SDMA

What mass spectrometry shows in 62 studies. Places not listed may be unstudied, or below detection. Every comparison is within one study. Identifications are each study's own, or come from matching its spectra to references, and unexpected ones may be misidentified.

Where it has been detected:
blood serum (Mus musculus): 7 studies
blood plasma (Mus musculus): 6 studies
blood plasma (Homo sapiens): 4 studies
urine (Homo sapiens): 4 studies
blood serum (Homo sapiens): 4 studies
liver (Mus musculus): 4 studies
blood plasma (Bos taurus): 2 studies
feces (Mus musculus): 2 studies
skin (Anas platyrhynchos): 1 study
liver (Homo sapiens): 1 study
feces (Homo sapiens): 1 study
colorectal tumor (Homo sapiens): 1 study
U2OS cells (Homo sapiens): 1 study
platelets (Homo sapiens): 1 study
HEK293 cells (Homo sapiens): 1 study
bone marrow plasma (Macaca fascicularis with Plasmodium knowlesi): 1 study
blood plasma (Macaca mulatta with Plasmodium coatneyi): 1 study
blood plasma (Macaca mulatta with Plasmodium knowlesi): 1 study
glioblastoma (Mus musculus): 1 study
hippocampus (Mus musculus): 1 study
lung (Mus musculus with Aspergillus fumigatus): 1 study
heart (Mus musculus): 1 study
oral squamous cell carcinoma (Mus musculus): 1 study
femur (Mus musculus): 1 study
heart left ventricle (Mus musculus): 1 study
hepatocellular carcinoma (Mus musculus): 1 study
colon (Mus musculus): 1 study
gut contents (Mus musculus): 1 study
renal cortex (Mus musculus): 1 study
renal medulla (Mus musculus): 1 study
longissimus dorsi muscle (Oryctolagus cuniculus): 1 study
longissimus dorsi muscle (Ovis aries): 1 study
feces (Panthera tigris altaica): 1 study
liver (Rattus norvegicus): 1 study
blood serum (Rattus norvegicus): 1 study
cervix (Sus scrofa): 1 study
endometrium (Sus scrofa): 1 study
jejunum (Sus scrofa): 1 study
blood serum (Sus scrofa): 1 study
feces (Trachemys scripta elegans): 1 study

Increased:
stool of human infants vs stool of postpartum mothers; infants vs their mothers, 3 months postpartum: 2.2-fold (n=41)
human HEK293 Jump-In T-REx cells with doxycycline-inducible SLC7A3; doxycycline-induced SLC7A3 overexpression vs uninduced: 5-fold (n=6, technical repeats)
hippocampus of male C57BL/6J mice; Semen Cuscutae flavonoids 120 mg/kg daily vs saline, both under chronic unpredictable mild stress: 1.7-fold (n=6)

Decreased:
serum of C57BL/6 mice; cholecystectomy vs sham operation, 6 weeks after surgery: 1.5-fold (n=6)
skin of female Yulin black duck embryos; embryonic day 27 vs embryonic day 21: 2.4-fold (n=6)